ST 27:1;O;S

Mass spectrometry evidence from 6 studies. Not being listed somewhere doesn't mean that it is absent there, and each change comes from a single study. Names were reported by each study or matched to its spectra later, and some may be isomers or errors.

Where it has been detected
- blood plasma (Homo sapiens) [2 studies]
- esophageal squamous cell carcinoma cells (Homo sapiens) [1 study]
- corpus callosum (Homo sapiens) [1 study]
- hepatocytes (Mus musculus) [1 study]
- feces (Mus musculus) [1 study]

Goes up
- critical vs non-critical COVID-19 — citrate blood plasma from adults — 2.3x (n=18)